## Metabolites in Peucedanum praeruptorum leaves at the fruiting versus vegetative stage

Peucedanum praeruptorum is an Apiaceae herb used in traditional Chinese medicine for the coumarins of its root. Leaves were collected from garden-grown plants at the vegetative stage and later at fruiting. Methanol extracts were analysed by untargeted reverse-phase liquid chromatography–mass spectrometry in negative ion mode.

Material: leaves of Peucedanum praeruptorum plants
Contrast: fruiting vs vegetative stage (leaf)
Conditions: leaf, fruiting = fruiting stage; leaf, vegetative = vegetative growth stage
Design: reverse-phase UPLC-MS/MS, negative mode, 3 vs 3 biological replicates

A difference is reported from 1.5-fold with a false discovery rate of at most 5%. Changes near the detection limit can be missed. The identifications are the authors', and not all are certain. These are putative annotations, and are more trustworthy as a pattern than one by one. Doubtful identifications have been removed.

Of 35 compounds compared, 1 was higher and 5 lower in “leaf, fruiting” than in “leaf, vegetative”.

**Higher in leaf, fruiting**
Ribose | 4.3x, 3/3 agree

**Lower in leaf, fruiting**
2-Isopropylmalic acid | 8.9x, 3/3 agree
Shikimic acid | 7.9x, 3/3 agree
Aspartic acid | 5x, 3/3 agree
Azelaic acid | 4.1x, 3/3 agree
Phenylpyruvic acid | 3.2x, 3/3 agree

Several primary metabolites are lower in fruiting-stage leaves: shikimic acid, phenylpyruvic acid, aspartic acid and 2-isopropylmalic acid. Ribose is higher. Other tissues sampled at fruiting show a similar shift, so part of this may reflect the date of sampling as much as leaf development.